# Polar cationic metabolites in plasma of mice with experimental autoimmune myocarditis, day 10 (reverse-phase positive mode)

Male BALB/c mice were immunized on days 0 and 7 with a cardiac myosin heavy chain peptide in complete Freund's adjuvant to induce autoimmune myocarditis. They received water by oral gavage as a vehicle control, and plasma was sampled on day 10. This reverse-phase positive-ion method is tuned for hydrophilic compounds such as amino acids, acylcarnitines and nucleosides.

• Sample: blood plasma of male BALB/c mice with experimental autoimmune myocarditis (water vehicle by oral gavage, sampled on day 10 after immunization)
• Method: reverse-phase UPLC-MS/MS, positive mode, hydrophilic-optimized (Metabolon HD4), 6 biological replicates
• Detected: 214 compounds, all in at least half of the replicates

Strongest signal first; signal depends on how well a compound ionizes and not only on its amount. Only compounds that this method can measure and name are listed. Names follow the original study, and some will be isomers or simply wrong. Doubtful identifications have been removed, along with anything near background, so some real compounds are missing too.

• Creatine
• Isoleucine
• Leucine
• Glutamine
• Valine
• Phenylalanine
• Arginine
• Urea
• Carnitine
• Lysine
• Alanine
• Proline
• Betaine
• Tryptophan
• Methionine
• CAR 2:0
• Threonine
• Citrulline
• Choline
• Ornithine
• Taurine
• Tyrosine
• Glutamic acid
• 5-Aminovaleric acid betaine
• Pipecolic acid
• Trigonelline
• Creatinine
• Trimethylamine N-oxide
• Glycerophosphocholine
• Fructoselysine
• 3-Ureidopropionic acid
• Glycine
• Cysteine-glutathione disulfide
• CAR 4:0
• trans-4-Hydroxyproline
• N6-Methyllysine
• ADMA or SDMA
• CAR 3:0
• Phosphate
• Stachydrine
• Deoxycarnitine
• gamma-Glu-Gln
• N6,N6,N6-Trimethyllysine
• Dimethylglycine
• 4-Guanidinobutanoic acid
• Serine
• 2-Aminobutyric acid
• Nicotinamide
• Pantothenic acid
• Methionine sulfoxide
• N,N-Dimethylalanine
• Urocanic acid
• gamma-Glu-Gly
• N6,N6-Dimethyllysine
• Cytidine
• Phosphocholine
• gamma-Glu-Val
• N-Monomethylarginine
• beta-Alanine
• Ectoine
• 1-Methyl-4-imidazoleacetic acid
• Ergothioneine
• Glycerol 3-phosphate
• gamma-Glu-Leu
• 1-Methylhistidine
• Pyridoxal
• Deoxycytidine
• gamma-Glu-Lys
• Pro-Hyp
• Phenylacetylglycine
• 4-(Methylamino)butanoic acid
• Guanidoacetic acid
• Asparagine
• 2-Piperidone
• 1-Ribosylimidazoleacetic acid (tentative)
• gamma-Glu-Met
• 1-Methylnicotinamide
• Pro-Gly
• Kynurenine
• Glutathione disulfide
• Indole-3-propionic acid
• Aspartic acid
• Imidazolelactic acid
• Imidazoleacetic acid
• gamma-Glu-Phe
• N-Methylproline
• 3-Hydroxyisovalerylcarnitine
• 7-Methylguanine
• CAR 4:0;OH
• Imidazolepropionic acid
• N6-(1-Carboxyethyl)lysine
• CAR 5:0
• N-Acetylarginine
• N6-Carboxymethyllysine
• Sarcosine
• gamma-Glu-Ser
• gamma-Glu-Tyr
• gamma-Glu-Ile (tentative)
• S-Sulfocysteine
• N-Acetylglucosamine or N-Acetylgalactosamine
• gamma-Glu-His
• Picolinic acid
• Carnosine
• Tiglylglycine
• gamma-Glu-Thr
• 4-Amino-5-hydroxymethyl-2-methylpyrimidine
• gamma-Glu-Cit (tentative)
• 1-Methylhistamine
• Dimethyl sulfone
• Phosphoethanolamine
• Argininic acid (tentative)
• 5-Hydroxylysine
• Gly-Pro
• gamma-Glu-Ala
• CAR 6:0
• 1-(3-Aminopropyl)-2-pyrrolidone
• Pro-Pro
• 2'-O-Methylcytidine
• N1-Acetylspermidine or N8-Acetylspermidine
• Adenine
• 1-Methyladenosine
• Ophthalmic acid
• 5'-Methylthioadenosine
• 2-Oxoarginine (tentative)
• Hercynine (tentative)
• 2-Pyrrolidinone
• Cystathionine
• Pyridoxamine
• gamma-Glu-Glu
• Cysteinylglycine disulfide (tentative)
• Homostachydrine (tentative)
• 3-Methylcrotonylglycine
• Leu-Hyp (tentative)
• gamma-Glu-Trp
• Anthranilic acid
• 5-Methyl-2'-deoxycytidine
• Pi-Methylimidazoleacetic acid
• Serotonin
• 3-Hydroxybutyrylglycine (tentative)
• Pimeloylcarnitine or 3-Methyladipoylcarnitine
• Oxindole
• Oxindolylalanine
• 3-Aminoisobutyric acid
• N-Acetyl-1-methylhistidine (tentative)
• N-Acetylputrescine
• Adenosine
• Histamine
• Cytosine
• 3-Amino-2-piperidone
• CAR 6:0;DC
• Cysteine
• C-Glycosyltryptophan
• 1-Pyrroline-5-carboxylic acid
• Argininosuccinic acid — detected in 5 of 6
• Quinolinic acid
• CAR 8:0;DC
• 3-Methoxytyrosine
• 5-Methylcytidine
• Nicotinamide N-oxide — detected in 5 of 6
• AMP
• N-Acetylaspartylglutamic acid
• Formiminoglutamic acid
• Betonicine
• Succinylcarnitine
• Tiglylcarnitine
• Lanthionine
• Ile-Hyp (tentative)
• gamma-Glutamyl-2-aminobutyric acid
• epsilon-(gamma-Glutamyl)lysine — detected in 3 of 6
• Nicotinamide riboside
• cis-4-Hydroxyproline — detected in 4 of 6
• 5-Aminopentanoic acid — detected in 3 of 6
• gamma-Glu-Asn — detected in 5 of 6
• Gly-Val
• Isocitric acid
• 4-Acetamidobutanoic acid — detected in 4 of 6
• CAR 3:0;DC
• Hydroxytrimethyllysine (tentative)
• Nicotinic acid riboside — detected in 5 of 6
• Homocitrulline — detected in 5 of 6
• Cyclo(Leu-Pro)
• S-Methylcysteine sulfoxide
• Dihydrothymine — detected in 4 of 6
• N-Acetylisoputreanine — detected in 5 of 6
• 5-Methylthioribose (tentative)
• Ile-Pro
• 3-Methylcytidine
• CAR 6:0;OH
• N-Acetylhomocitrulline
• Methylguanidine
• Cysteinesulfinic acid
• Glycerophosphoserine (tentative)
• Methyl phosphate
• N-Acetylmethionine sulfoxide
• Thiamine — detected in 5 of 6
• 1-Methyladenine — detected in 4 of 6
• N-Acetyl-2-aminoadipic acid
• Galactosylhydroxylysine — detected in 4 of 6
• 1-Methylinosine
• Glycerophosphoinositol (tentative) — detected in 4 of 6
• N-Acetyl-3-methylhistidine (tentative)
• N4-Acetylcytidine
• Indolelactic acid — detected in 5 of 6
• Putrescine — detected in 4 of 6
• N2-Acetyl-N6,N6-dimethyllysine — detected in 5 of 6
• Phosphoenolpyruvic acid
• N2,N2-Dimethylguanosine
• Hydroxyasparagine (tentative) — detected in 4 of 6
• CAR 8:0;OH — detected in 4 of 6
• CMP — detected in 5 of 6
• N-Acetylhistamine
• Asp-Asp — detected in 4 of 6
• 4-Hydroxyglutamic acid — detected in 4 of 6
• 3-Phosphoglyceric acid — detected in 5 of 6

Creatine and the branched-chain amino acids isoleucine, leucine and valine give the strongest signals, together with glutamine and phenylalanine. Urea-cycle intermediates (arginine, citrulline, ornithine) and carnitine with acetylcarnitine are prominent. A series of gamma-glutamyl dipeptides is detected at lower intensity.